Title: Metabolite changes in cauda epididymal sperm of mice with germ cell-specific Cpt1b knockout

Carnitine palmitoyltransferase 1B (CPT1B) is the muscle- and testis-type enzyme that converts long-chain acyl-CoAs to acylcarnitines, the rate-limiting step for their import into mitochondria for beta-oxidation. Sperm from the cauda epididymis of 8-week-old mice lacking Cpt1b only in germ cells were compared with sperm from control mice using untargeted HILIC LC-MS. In sperm, CPT1B is thought to help build the mitochondrial sheath of the flagellum as well as to supply fatty acid oxidation.

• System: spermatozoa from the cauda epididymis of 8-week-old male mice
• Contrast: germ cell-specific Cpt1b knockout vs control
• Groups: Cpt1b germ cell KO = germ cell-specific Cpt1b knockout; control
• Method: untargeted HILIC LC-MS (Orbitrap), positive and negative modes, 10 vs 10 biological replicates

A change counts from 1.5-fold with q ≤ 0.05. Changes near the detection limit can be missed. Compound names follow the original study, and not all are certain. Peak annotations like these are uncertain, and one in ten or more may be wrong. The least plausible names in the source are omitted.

Of 93 compounds tested, 4 were higher and 5 lower in “Cpt1b germ cell KO” than in “control”.

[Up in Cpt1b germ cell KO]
metabolite	fold	same_direction_in
NMN	4.1x	9/10
Uridine	2.9x	9/10
Creatine	2.2x	10/10
Glutamine	2.1x	10/10

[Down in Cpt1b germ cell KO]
compound	fold	same_direction_in
Adenosine	22x	9/10
CAR 16:0	4.7x	9/10
CAR 14:0	4.4x	9/10
CAR 18:1	3x	10/10
PG 16:0_18:1	1.9x	10/10

Myristoyl-, palmitoyl- and oleoylcarnitine (CAR 14:0, 16:0 and 18:1) are all lower in knockout sperm, consistent with loss of the enzyme that forms long-chain acylcarnitines. Adenosine shows the largest single fall, and NMN, uridine, creatine and glutamine are higher. The cells swam out into serum-containing medium before extraction, so small contributions from the medium cannot be excluded.